Annotated secondary metabolites in unpeeled stem of kava (Piper methysticum)

Whole stem pieces with peel intact came from dried, mature kava plants of the noble cultivar Loa Leka from Fiji. The powdered tissue was extracted in ethanol and analysed by reverse-phase LC-MS in negative ion mode. Metabolite names come from accurate-mass database matching.

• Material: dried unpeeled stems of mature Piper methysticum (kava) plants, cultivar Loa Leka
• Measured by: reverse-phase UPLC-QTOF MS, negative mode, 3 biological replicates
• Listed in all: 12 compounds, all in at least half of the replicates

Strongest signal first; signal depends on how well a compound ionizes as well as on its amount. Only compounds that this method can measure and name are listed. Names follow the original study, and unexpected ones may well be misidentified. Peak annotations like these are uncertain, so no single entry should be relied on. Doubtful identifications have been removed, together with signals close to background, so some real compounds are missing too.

| rank | name |
| --- | --- |
| 1 | Flavokawain B |
| 2 | Flavokawain A |
| 3 | 11-Hydroxy-12-methoxydihydrokawain |
| 4 | Bornyl ferulate |
| 5 | Bornyl caffeate |
| 6 | 3,4-Methylenedioxycinnamic acid |
| 7 | Methysticin |
| 8 | Dihydromethysticin |
| 9 | Phenylacetic acid |
| 10 | Cinnamic acid |
| 11 | Bornyl p-coumarate |
| 12 | Dihydrokavain |

The chalcones flavokawain A and B share the top of the list. Bornyl ferulate, bornyl caffeate and 3,4-methylenedioxycinnamic acid follow.